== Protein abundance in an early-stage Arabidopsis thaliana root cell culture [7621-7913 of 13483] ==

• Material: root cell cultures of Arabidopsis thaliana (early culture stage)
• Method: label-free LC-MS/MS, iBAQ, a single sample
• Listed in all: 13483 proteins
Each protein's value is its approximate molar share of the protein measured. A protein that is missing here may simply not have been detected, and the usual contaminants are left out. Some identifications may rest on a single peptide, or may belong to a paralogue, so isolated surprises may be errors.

• ELP6, Elongator complex protein 6 [Q8L9Y2] [5.3 ppm]
• RAF1.2, Rubisco accumulation factor 1.2, chloroplastic [Q9SR19] [5.2 ppm]
• At4g28210, (thale cress) hypothetical protein [AT4G28210] [5.2 ppm]
• YLMG1-1, YlmG homolog protein 1-1, chloroplastic [Q9SRS3] [5.2 ppm]
• HGL1 [AT3G23640] [5.2 ppm]
• PGRL1A, PGR5-like protein 1A, chloroplastic [Q8H112] [5.2 ppm]
• AT1G28530 [5.2 ppm]
• FPP4, Filament-like plant protein 4 [Q0WSY2] [5.2 ppm]
• CM3, Chorismate mutase 3, chloroplastic [Q9C544] [5.2 ppm]
• PER66, Peroxidase 66 [Q9LT91] [5.2 ppm]
• At5g19151, Uncharacterized protein [AT5G19151] [5.2 ppm]
• At2g35360, Ubiquitin family protein [AT2G35360] [5.2 ppm]
• UGT71C4, Flavonol 3-O-glucosyltransferase UGT71C4 [Q9LML6] [5.2 ppm]
• FH7, Formin-like protein 7 [Q9XIE0] [5.2 ppm]
• FSD3, Superoxide dismutase [Fe] 3, chloroplastic [Q9FMX0] [5.2 ppm]
• At3g03305, Putative metallophosphoesterase At3g03305 [Q0WVZ1] [5.2 ppm]
• ABC1K1, Protein ACTIVITY OF BC1 COMPLEX KINASE 1, chloroplastic [Q8RWG1] [5.2 ppm]
• MRF4, MA3 DOMAIN-CONTAINING TRANSLATION REGULATORY FACTOR 4 [Q9STL9] [5.2 ppm]
• ABCG15, ABC transporter G family member 15 [Q8RWI9] [5.2 ppm]
• At1g12150, WEB family protein At1g12150 [Q9FWW5] [5.2 ppm]
• At5g01210, AT5g01210/F7J8_190 [AT5G01210] [5.2 ppm]
• At3g01630, Uncharacterized protein At3g01630 [AT3G01630] [5.2 ppm]
• At1g56080, (thale cress) hypothetical protein [AT1G56080] [5.2 ppm]
• TCX5, Protein tesmin/TSO1-like CXC 5 [Q9SZD1] [5.2 ppm]
• At2g36420, (thale cress) hypothetical protein [AT2G36420] [5.2 ppm]
• AT3G08670 [5.2 ppm]
• SDN5, Small RNA degrading nuclease 5 [Q8L7M4] [5.2 ppm]
• IQD5, Protein IQ-DOMAIN 5 [F4J061] [5.2 ppm]
• SCPL35, Serine carboxypeptidase-like 35 [Q9LEY1] [5.2 ppm]
• SWC2, SWR1 complex subunit 2 [F4IP06] [5.2 ppm]
• JMJ21, Lysine-specific demethylase JMJ21 [Q9M9E8] [5.2 ppm]
• At1g12760, E3 ubiquitin-protein ligase At1g12760 [Q9LN71] [5.2 ppm]
• LIG4, DNA ligase 4 [Q9LL84] [5.2 ppm]
• At2g01460, P-loop containing nucleoside triphosphate hydrolases superfamily protein [AT2G01460] [5.2 ppm]
• CPR1, F-box protein CPR1 [Q9SU30] [5.2 ppm]
• At2g14825, UBP-type domain-containing protein [AT2G14825] [5.2 ppm]
• PUX2, Plant UBX domain-containing protein 2 [Q9ZU93] [5.2 ppm]
• At2g16960, ARM repeat superfamily protein [AT2G16960] [5.2 ppm]
• RPI2, Probable ribose-5-phosphate isomerase 2 [Q9ZU38] [5.1 ppm]
• UBP19, Ubiquitin carboxyl-terminal hydrolase 19 [Q9SJA1] [5.1 ppm]
• At5g39090, Uncharacterized protein [AT5G39090] [5.1 ppm]
• At5g04440, (thale cress) hypothetical protein [AT5G04440] [5.1 ppm]
• NTMC2T6.1, C2 domain-containing protein At1g53590 [Q93XX4] [5.1 ppm]
• RBL19, Rhomboid-like protein 19 [Q8LF05] [5.1 ppm]
• PLDBETA1, Phospholipase D beta 1 [P93733] [5.1 ppm]
• RABA4C, Ras-related protein RABA4c [Q9FE79] [5.1 ppm]
• MTERF1, Transcription termination factor MTEF1, chloroplastic [Q84X53] [5.1 ppm]
• At5g63260, Zinc finger CCCH domain-containing protein 67 [Q5RJC5] [5.1 ppm]
• At3g03090, D-xylose-proton symporter-like 1 [Q8L6Z8] [5.1 ppm]
• At1g27170, Disease resistance protein [AT1G27170] [5.1 ppm]
• SCY2, Preprotein translocase subunit SCY2, chloroplastic [F4IQV7] [5.1 ppm]
• PAT10, Protein S-acyltransferase 10 [Q7XA86] [5.1 ppm]
• CLPD, Chaperone protein ClpD, chloroplastic [P42762] [5.1 ppm]
• GTE3, Transcription factor GTE3, chloroplastic [Q9S7T1] [5.1 ppm]
• SBT1.5, Subtilisin-like protease SBT1.5 [Q9LUM3] [5.1 ppm]
• AT1G45688 [5.1 ppm]
• At1g09890, rhamnogalacturonan endolyase [AT1G09890] [5.1 ppm]
• At5g55040, DNA-binding bromodomain-containing protein [AT5G55040] [5.1 ppm]
• PCMP-H33, Pentatricopeptide repeat-containing protein At2g29760, chloroplastic [O82380] [5.1 ppm]
• At2g21195, Uncharacterized protein [AT2G21195] [5.1 ppm]
• At2g47020, Peptide chain release factor 1, mitochondrial [A2RVR7] [5.1 ppm]
• At1g23170, Uncharacterized protein [AT1G23170] [5.1 ppm]
• COPT1, Copper transporter 1 [Q39065] [5.1 ppm]
• HMGB15, High mobility group B protein 15 [Q9MAT6] [5.1 ppm]
• At3g05050, (thale cress) hypothetical protein [AT3G05050] [5.1 ppm]
• GT-1, Trihelix transcription factor GT-1 [Q9FX53] [5.1 ppm]
• At1g07220, F10K1.7 protein [AT1G07220] [5.1 ppm]
• At4g10000, Thioredoxin family protein [AT4G10000] [5.1 ppm]
• At4g01870, TolB protein-like protein [AT4G01870] [5.1 ppm]
• At5g58782, Dehydrodolichyl diphosphate synthase 4 [Q8GY03] [5.1 ppm]
• At5g37350, Serine/threonine-protein kinase RIO1 [AT5G37350] [5.1 ppm]
• At1g57540, (thale cress) hypothetical protein [AT1G57540] [5.1 ppm]
• ULP1D, Ubiquitin-like-specific protease 1D [Q2PS26] [5.1 ppm]
• At4g27350, Membrane lipoprotein lipid attachment site-like protein, putative (DUF1223) [AT4G27350] [5.1 ppm]
• At5g40640, Transmembrane protein [AT5G40640] [5.1 ppm]
• PEX3-1, Peroxisome biogenesis protein 3-1 [Q8LDG7] [5.1 ppm]
• PHYE, Phytochrome E [P42498] [5.1 ppm]
• WRKY25, Probable WRKY transcription factor 25 [O22921] [5.1 ppm]
• At1g48210, Protein kinase superfamily protein [AT1G48210] [5.1 ppm]
• UBQ10 [AT4G05320] [5 ppm]
• LCAT3, Phospholipase A(1) LCAT3 [Q93V61] [5 ppm]
• At3g19520, UPF0725 protein At3g19520 [Q9LH42] [5 ppm]
• PAT1H2, Protein PAT1 homolog 2 [Q94C98] [5 ppm]
• CCC1, Cation-chloride cotransporter 1 [Q2UVJ5] [5 ppm]
• NADKC, Calmodulin calcium-dependent NAD kinase [Q0WUY1] [5 ppm]
• At3g61370, Uncharacterized protein [AT3G61370] [5 ppm]
• GFT1, GDP-fucose transporter 1 [Q84L08] [5 ppm]
• AT4G00980 [5 ppm]
• PLMT, Phosphatidyl-N-methylethanolamine N-methyltransferase [Q9SAH5] [5 ppm]
• RAP2-10, Ethylene-responsive transcription factor RAP2-10 [Q9SW63] [5 ppm]
• CLF, Histone-lysine N-methyltransferase CLF [P93831] [5 ppm]
• TBL32, Protein trichome birefringence-like 32 [Q9SRL3] [5 ppm]
• At5g07830, Heparanase-like protein 1 [Q9FF10] [5 ppm]
• At2g19390, Uncharacterized protein At2g19390 [AT2G19390] [5 ppm]
• GDPD2, Glycerophosphodiester phosphodiesterase GDPD2 [Q9FLM1] [5 ppm]
• At1g75230, DNA glycosylase superfamily protein [AT1G75230] [5 ppm]
• At4g31540, Exocyst subunit Exo70 family protein [AT4G31540] [5 ppm]
• At3g20230, Ribosomal L18p/L5e family protein [AT3G20230] [5 ppm]
• AKRP, Ankyrin repeat domain-containing protein, chloroplastic [Q05753] [5 ppm]
• UBC34, Ubiquitin-conjugating enzyme E2 34 [Q9SHI7] [5 ppm]
• At3g30380, Alpha/beta-Hydrolases superfamily protein [AT3G30380] [5 ppm]
• At5g19960, Glycine-rich RNA-binding protein, putative [AT5G19960] [5 ppm]
• At3g62110, AT3g62110 [AT3G62110] [5 ppm]
• At1g03440, Leucine-rich repeat (LRR) family protein [AT1G03440] [5 ppm]
• B'ETA, Serine/threonine protein phosphatase 2A 59 kDa regulatory subunit B' eta isoform [Q9LU89] [5 ppm]
• At5g08200, At5g08200 [AT5G08200] [5 ppm]
• MAG2, RINT1-like protein MAG2 [Q9STU3] [5 ppm]
• BASS2, Sodium/pyruvate cotransporter BASS2, chloroplastic [Q1EBV7] [5 ppm]
• ATMAP4K [AT1G53165] [5 ppm]
• At5g23110, Uncharacterized protein At5g23110 [AT5G23110] [5 ppm]
• CUL3B, Cullin-3B [Q9C9L0] [5 ppm]
• PP2B1, F-box protein PP2-B1 [Q6NPT8] [5 ppm]
• AT4G36420 [5 ppm]
• SUC1, Sucrose transport protein SUC1 [Q39232] [5 ppm]
• At4g21010, Transcription initiation factor IIE subunit beta [AT4G21010] [5 ppm]
• TUN, UDP-glycosyltransferase TURAN [Q8L7M0] [4.9 ppm]
• At5g44860, (thale cress) hypothetical protein [AT5G44860] [4.9 ppm]
• At3g08860, Alanine--glyoxylate aminotransferase 2 homolog 3, mitochondrial [Q9SR86] [4.9 ppm]
• At1g79970, AT1G79970 protein [AT1G79970] [4.9 ppm]
• RLK7, Receptor-like protein kinase 7 [F4I2N7] [4.9 ppm]
• At3g08760, ATSIK [AT3G08760] [4.9 ppm]
• At5g39380, Calmodulin-binding domain-containing protein [AT5G39380] [4.9 ppm]
• SEC1A, Berberine bridge enzyme-like 1 [Q9LPC3] [4.9 ppm]
• At3g07670, Rubisco methyltransferase family protein [AT3G07670] [4.9 ppm]
• MAG2L, RINT1-like protein MAG2L [Q8GXP1] [4.9 ppm]
• At5g40670, Cystinosin homolog [P57758] [4.9 ppm]
• JMJ19, Probable inactive lysine-specific demethylase JMJ19 [Q8L7T6] [4.9 ppm]
• TAT, Tyrosine aminotransferase [Q9LVY1] [4.9 ppm]
• At3g05570, At3g05570 [AT3G05570] [4.9 ppm]
• At3g10770, Single-stranded nucleic acid binding R3H protein [AT3G10770] [4.9 ppm]
• AHL21, AT-hook motif nuclear-localized protein 21 [O82166] [4.9 ppm]
• At1g73740, Glycosyltransferase [AT1G73740] [4.9 ppm]
• At3g58690, Protein kinase superfamily protein [AT3G58690] [4.9 ppm]
• SIP2-1, Probable aquaporin SIP2-1 [Q9M1K3] [4.9 ppm]
• At1g26580, ELM2 domain protein [AT1G26580] [4.9 ppm]
• PPCS2, Phosphopantothenate--cysteine ligase 2 [Q9LZM3] [4.9 ppm]
• At1g36940, Myotubularin-like protein [AT1G36940] [4.9 ppm]
• FAO3, Long-chain-alcohol oxidase FAO3 [Q9LW56] [4.9 ppm]
• At1g25320, (thale cress) hypothetical protein [AT1G25320] [4.9 ppm]
• ARO1 [AT4G34940] [4.9 ppm]
• RALFL22, Protein RALF-like 22 [Q9MA62] [4.9 ppm]
• JMJ31, Lysine-specific demethylase JMJ31 [F4K2M8] [4.9 ppm]
• At2g47060, Probable receptor-like protein kinase At2g47060 [O80719] [4.9 ppm]
• AGM1, Arabinogalactan O-methyltransferase 1 [Q9C7F9] [4.9 ppm]
• ARF5, Auxin response factor 5 [P93024] [4.9 ppm]
• SGR6, Protein SHOOT GRAVITROPISM 6 [F4IP13] [4.9 ppm]
• PDC3, Pyruvate decarboxylase 3 [Q9M039] [4.9 ppm]
• At2g39910, Uncharacterized protein At2g39910 [Q8GXP4] [4.9 ppm]
• At3g27500, Cysteine/Histidine-rich C1 domain family protein [AT3G27500] [4.9 ppm]
• At1g62600, Flavin-containing monooxygenase FMO GS-OX-like 4 [Q94BV5] [4.9 ppm]
• At3g55580, Regulator of chromosome condensation-like protein [AT3G55580] [4.9 ppm]
• PTEN2B, Phosphatidylinositol 3,4,5-trisphosphate 3-phosphatase and protein-tyrosine-phosphatase PTEN2B [Q8H106] [4.9 ppm]
• LAX1, Auxin transporter-like protein 1 [Q9LFB2] [4.9 ppm]
• ER-ANT1, ADP,ATP carrier protein ER-ANT1 [Q8LB08] [4.9 ppm]
• ATG18H, Autophagy-related protein 18h [Q8H1Q5] [4.9 ppm]
• CRK18, Cysteine-rich receptor-like protein kinase 18 [Q8RX80] [4.9 ppm]
• AT4G20760 [4.8 ppm]
• RP1, Pyruvate, phosphate dikinase regulatory protein 1, chloroplastic [O49562] [4.8 ppm]
• AtbZIP52 [AT1G06850] [4.8 ppm]
• TERC, Thylakoid membrane protein TERC, chloroplastic [F4JZG9] [4.8 ppm]
• At3g26010, F-box protein At3g26010 [Q9LU90] [4.8 ppm]
• At2g32450, Uncharacterized TPR repeat-containing protein At2g32450 [Q8S8L9] [4.8 ppm]
• At2g41020, Polyglutamine-binding protein 1 [AT2G41020] [4.8 ppm]
• At4g37550, Acetamidase/Formamidase family protein [AT4G37550] [4.8 ppm]
• At5g04090, Histidine-tRNA ligase [AT5G04090] [4.8 ppm]
• At3g29280, Uncharacterized protein [AT3G29280] [4.8 ppm]
• IRX9H, Probable beta-1,4-xylosyltransferase IRX9H [Q9SXC4] [4.8 ppm]
• At3g19870, AP-5 complex subunit beta-like protein [AT3G19870] [4.8 ppm]
• At1g12160, Flavin-containing monooxygenase FMO GS-OX-like 1 [Q9FWW6] [4.8 ppm]
• MSI5, WD-40 repeat-containing protein MSI5 [Q9SU78] [4.8 ppm]
• At4g23050, non-specific serine/threonine protein kinase [AT4G23050] [4.8 ppm]
• RABA2B, Ras-related protein RABA2b [Q9LNW1] [4.8 ppm]
• UGT74E2, UDP-glycosyltransferase 74E2 [Q9SYK9] [4.8 ppm]
• SEC31A, Protein transport protein SEC31 homolog A [F4ICD9] [4.8 ppm]
• At4g12300, Cytochrome P450 [AT4G12300] [4.8 ppm]
• At4g31170, non-specific serine/threonine protein kinase [AT4G31170] [4.8 ppm]
• ADS1, Delta-9 acyl-lipid desaturase 1 [O65797] [4.8 ppm]
• VPS32.1, Vacuolar protein sorting-associated protein 32 homolog 1 [O82197] [4.8 ppm]
• MLO8, MLO-like protein 8 [O22757] [4.8 ppm]
• SNL5, Paired amphipathic helix protein Sin3-like 5 [Q9XIE1] [4.8 ppm]
• At5g48380, Probably inactive leucine-rich repeat receptor-like protein kinase At5g48380 [Q9ASS4] [4.8 ppm]
• SSL8, Protein STRICTOSIDINE SYNTHASE-LIKE 8 [Q9M1J7] [4.8 ppm]
• At3g19080, SWIB complex BAF60b domain-containing protein [AT3G19080] [4.8 ppm]
• NPSN11, Novel plant SNARE 11 [Q944A9] [4.8 ppm]
• STKL2, Transcription factor STKL2 [O23077] [4.8 ppm]
• At1g53120, RNA-binding S4 domain-containing protein [AT1G53120] [4.8 ppm]
• ATG8H, Autophagy-related protein 8h [Q8S925] [4.8 ppm]
• FES1, Protein FRIGIDA-ESSENTIAL 1 [Q84VG7] [4.8 ppm]
• NPR5, Regulatory protein NPR5 [Q9ZVC2] [4.8 ppm]
• At3g54190, AT3g54190/F24B22_150 [AT3G54190] [4.8 ppm]
• MCU2, Calcium uniporter protein 2, mitochondrial [Q8VYR0] [4.8 ppm]
• At1g64300, At1g64300/F15H21_13 [AT1G64300] [4.8 ppm]
• At5g49220, (thale cress) hypothetical protein [AT5G49220] [4.7 ppm]
• At1g02020, Nitroreductase family protein [AT1G02020] [4.7 ppm]
• AIP2, E3 ubiquitin-protein ligase AIP2 [Q8RXD3] [4.7 ppm]
• ALA7, Probable phospholipid-transporting ATPase 7 [Q9LVK9] [4.7 ppm]
• UBC25, Probable ubiquitin-conjugating enzyme E2 25 [Q9LUQ5] [4.7 ppm]
• UBC26, Probable ubiquitin-conjugating enzyme E2 26 [Q8GY87] [4.7 ppm]
• PUB14, U-box domain-containing protein 14 [Q8VZ40] [4.7 ppm]
• At1g58110, Basic-leucine zipper (BZIP) transcription factor family protein [AT1G58110] [4.7 ppm]
• SQE6, Squalene epoxidase 6 [O65402] [4.7 ppm]
• B3GALT14, Probable beta-1,3-galactosyltransferase 14 [Q8L7M1] [4.7 ppm]
• At1g04590, PPR containing-like protein [AT1G04590] [4.7 ppm]
• LOX6, Lipoxygenase 6, chloroplastic [Q9CAG3] [4.7 ppm]
• At3g13620, Probable polyamine transporter At3g13620 [Q9LHN7] [4.7 ppm]
• PRA1B3, PRA1 family protein B3 [Q9FLB6] [4.7 ppm]
• At3g24190, AT3g24190/MUJ8_17 [AT3G24190] [4.7 ppm]
• At3g51120, Zinc finger CCCH domain-containing protein 44 [Q9SD34] [4.7 ppm]
• AT4G11990 [4.7 ppm]
• CBSDUF2, DUF21 domain-containing protein At4g14230 [Q4V3C7] [4.7 ppm]
• At1g04990, Zinc finger CCCH domain-containing protein 3 [Q94AD9] [4.7 ppm]
• At5g24880, Chromo domain cec-like protein [AT5G24880] [4.7 ppm]
• At3g11720, Polyketide cyclase/dehydrase and lipid transport superfamily protein [AT3G11720] [4.7 ppm]
• PDS5B, Sister chromatid cohesion protein PDS5 homolog B [F4I735] [4.7 ppm]
• At3g23360, Putative protein phosphatase 2C-like protein 44 [Q9LW60] [4.7 ppm]
• At1g10780, F-box protein At1g10780 [Q9SAC4] [4.7 ppm]
• At1g73380, Uncharacterized protein At1g73380 [AT1G73380] [4.7 ppm]
• At3g57200, Glycosyltransferase-like At3g57200 [Q5XV99] [4.7 ppm]
• At1g76060, Uncharacterized protein At1g76060 [AT1G76060] [4.7 ppm]
• At3g20170, ARM repeat superfamily protein [AT3G20170] [4.7 ppm]
• DDA1, DET1- and DDB1-associated protein 1 [Q9FFS4] [4.7 ppm]
• SOBER1, Carboxylesterase SOBER1 [Q84WK4] [4.7 ppm]
• FANCM, DEAD-box ATP-dependent RNA helicase FANCM [I3XHK1] [4.7 ppm]
• TRAF1B, TNF receptor-associated factor homolog 1b [A8MQL1] [4.7 ppm]
• AOX4, Ubiquinol oxidase 4, chloroplastic/chromoplastic [Q56X52] [4.7 ppm]
• FKBP19, Peptidyl-prolyl cis-trans isomerase FKBP19, chloroplastic [Q9LYR5] [4.7 ppm]
• At3g58920, Putative F-box/LRR-repeat protein At3g58920 [Q9LXR0] [4.7 ppm]
• At3g57380, Glycosyltransferase family 61 protein [AT3G57380] [4.7 ppm]
• At5g18940, At5g18940 [AT5G18940] [4.7 ppm]
• GLY1, Glycerol-3-phosphate dehydrogenase [NAD(+)] 2, chloroplastic [Q949Q0] [4.7 ppm]
• At4g26160, Thioredoxin-like 2-1, chloroplastic [Q8LEK4] [4.7 ppm]
• PRAF1, PH, RCC1 and FYVE domains-containing protein 1 [Q947D2] [4.7 ppm]
• At2g27790, RNA-binding protein 48 [AT2G27790] [4.7 ppm]
• LHT1, Lysine histidine transporter 1 [Q9FKS8] [4.7 ppm]
• At5g16610, AT5g16610/MTG13_5 [AT5G16610] [4.7 ppm]
• At4g35140, Transducin/WD40 repeat-like superfamily protein [AT4G35140] [4.6 ppm]
• At4g12640, Uncharacterized protein At4g12640 [AT4G12640] [4.6 ppm]
• RPP0A, Large ribosomal subunit protein uL10z [O04204] [4.6 ppm]
• INVH, Probable alkaline/neutral invertase A, chloroplastic [Q84JL5] [4.6 ppm]
• MEB1, Membrane protein of ER body 1 [Q8W4P8] [4.6 ppm]
• PIS1, CDP-diacylglycerol--inositol 3-phosphatidyltransferase 1 [Q8LBA6] [4.6 ppm]
• AT5G47860 [4.6 ppm]
• At5g17670, GPI inositol-deacylase [AT5G17670] [4.6 ppm]
• GFS12, Protein GFS12 [F4JY12] [4.6 ppm]
• At1g70280, NHL domain-containing protein [AT1G70280] [4.6 ppm]
• PAE10, Pectin acetylesterase 10 [Q66GM8] [4.6 ppm]
• ETR1, Ethylene receptor 1 [P49333] [4.6 ppm]
• At5g51380, F-box protein At5g51380 [Q9FGN3] [4.6 ppm]
• VPS28-2, Vacuolar protein sorting-associated protein 28 homolog 2 [Q9S9T7] [4.6 ppm]
• GPX7, Putative glutathione peroxidase 7, chloroplastic [Q9SZ54] [4.6 ppm]
• ALT3, Acyl-acyl carrier protein thioesterase ATL3, chloroplastic [Q8W583] [4.6 ppm]
• NPSN12, Novel plant SNARE 12 [Q9LNH6] [4.6 ppm]
• MPK9, Mitogen-activated protein kinase 9 [Q9LV37] [4.6 ppm]
• RECQL2, ATP-dependent DNA helicase Q-like 2 [Q9FT73] [4.6 ppm]
• At5g49430, WD40/YVTN repeat and Bromo-WDR9-I-like domain-containing protein [AT5G49430] [4.6 ppm]
• THO5A, THO complex subunit 5A [F4HRC1] [4.6 ppm]
• At1g75420, UDP-Glycosyltransferase superfamily protein [AT1G75420] [4.6 ppm]
• At1g66860, Class I glutamine amidotransferase-like superfamily protein [AT1G66860] [4.6 ppm]
• LCAT4, Lecithin-cholesterol acyltransferase-like 4 [Q71N54] [4.6 ppm]
• At4g39160, At4g39160 [AT4G39160] [4.6 ppm]
• SYP122, Syntaxin-122 [Q9SVC2] [4.6 ppm]
• At5g59250, D-xylose-proton symporter-like 3, chloroplastic [Q0WWW9] [4.6 ppm]
• At3g27770, Transmembrane protein [AT3G27770] [4.6 ppm]
• At5g62840, Phosphoglycerate mutase family protein [AT5G62840] [4.6 ppm]
• DTX30, Protein DETOXIFICATION 30 [Q9LS19] [4.6 ppm]
• At2g26970, Oligoribonuclease [Q9ZVE0] [4.6 ppm]
• At5g47970, Aldolase-type TIM barrel family protein [AT5G47970] [4.6 ppm]
• SRG1, Protein SRG1 [Q39224] [4.6 ppm]
• DET1, Light-mediated development protein DET1 [P48732] [4.6 ppm]
• At2g29900, Presenilin-like protein At2g29900 [Q9SIK7] [4.6 ppm]
• SHB, SH2 domain-containing protein B [Q56XZ1] [4.6 ppm]
• At3g21360, Clavaminate synthase-like protein At3g21360 [Q9LIG0] [4.6 ppm]
• CHIP, E3 ubiquitin-protein ligase CHIP [Q9SRS9] [4.6 ppm]
• CRK19, Cysteine-rich receptor-like protein kinase 19 [Q8GWJ7] [4.6 ppm]
• LUT2, Lycopene epsilon cyclase, chloroplastic [Q38932] [4.6 ppm]
• At5g27970, ARM repeat superfamily protein [AT5G27970] [4.6 ppm]
• At4g13730, Ypt/Rab-GAP domain of gyp1p superfamily protein [AT4G13730] [4.6 ppm]
• CKL8, Casein kinase 1-like protein 8 [Q9LSX4] [4.6 ppm]
• At4g10330, (thale cress) hypothetical protein [AT4G10330] [4.6 ppm]
• BAHD1, BAHD acyltransferase At5g47980 [Q9FI40] [4.6 ppm]
• At5g56890, Protein kinase superfamily protein [AT5G56890] [4.6 ppm]
• At2g38370, WEB family protein At2g38370 [F4ISY0] [4.6 ppm]
• ADF5, Actin-depolymerizing factor 5 [Q9ZNT3] [4.6 ppm]
• At4g33625, At4g33625 [AT4G33625] [4.6 ppm]
• At2g45900, (thale cress) hypothetical protein [AT2G45900] [4.6 ppm]
• CYP94D2 [AT3G56630] [4.6 ppm]
• PTC52, Protochlorophyllide-dependent translocon component 52, chloroplastic [Q8W496] [4.5 ppm]
• At2g38450, Sel1 repeat protein [AT2G38450] [4.5 ppm]
• DUF6, DUF724 domain-containing protein 6 [O22897] [4.5 ppm]
• AT1G24560 [4.5 ppm]
• B'ZETA, Serine/threonine protein phosphatase 2A 59 kDa regulatory subunit B' zeta isoform [Q9LVE2] [4.5 ppm]
• At2g24440, (thale cress) hypothetical protein [AT2G24440] [4.5 ppm]
• CRK10, Cysteine-rich receptor-like protein kinase 10 [Q8GYA4] [4.5 ppm]